Neutral lipid profile of mouse embryonic fibroblasts treated with erastin, A769662, or both (positive ion mode)

SV40 large T-immortalized mouse embryonic fibroblasts were given vehicle, erastin, the AMPK activator A769662, or both drugs for 8 h, and their lipids were analysed by reversed-phase LC-MS in positive ion mode. This mode captures neutral lipids such as triacylglycerols, diacylglycerols and cholesteryl esters, among other classes. Erastin induces ferroptosis, and AMPK activation restrains fatty acid synthesis by inhibiting acetyl-CoA carboxylase.

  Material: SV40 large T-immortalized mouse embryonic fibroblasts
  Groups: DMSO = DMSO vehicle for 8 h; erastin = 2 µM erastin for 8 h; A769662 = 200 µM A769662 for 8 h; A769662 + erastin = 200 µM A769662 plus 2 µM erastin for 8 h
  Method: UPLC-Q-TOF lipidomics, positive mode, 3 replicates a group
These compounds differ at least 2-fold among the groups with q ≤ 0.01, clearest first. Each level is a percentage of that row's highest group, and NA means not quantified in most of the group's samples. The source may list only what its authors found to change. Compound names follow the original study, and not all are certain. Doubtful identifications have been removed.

metabolite	DMSO	erastin	A769662	A769662 + erastin
Cer 18:1;O2/24:0	99	100	18	43
TG 58:7	65	100	14	26
TG 54:5	62	100	17	32
TG 54:7	61	100	17	34
TG 58:5	62	100	14	19
TG 58:8	58	100	18	31
TG 60:11	72	100	19	35
TG 58:4	68	100	15	21
TG 56:7	64	100	19	32
TG 56:6	68	100	19	34
TG 58:6	68	100	19	31
TG 56:4	76	100	16	30
TG 60:10	92	100	20	30
TG 56:2	74	100	18	25
TG 52:5	72	100	23	43
TG 50:1	71	100	23	38
TG 54:2	71	100	19	30
TG 54:4	67	100	20	31
TG 56:8	71	100	24	40
TG 50:4	63	100	24	48
TG 54:6	75	100	25	39
TG 54:1	92	100	20	28
TG 50:3	62	100	27	48
TG 48:2	61	100	29	49
TG 46:1	64	100	29	47
TG 52:4	71	100	30	56
TG 52:2	74	100	29	46
TG 46:2	68	100	34	56
CE 22:6	100	99	45	48
CE 22:5	100	80	45	44

Triacylglycerols of many chain lengths peak with erastin alone and are lowest with A769662 alone, at about 14–34% of their peak. The combination falls in between. The long-chain cholesteryl esters CE 22:6 and CE 22:5 are highest in the vehicle and erastin groups.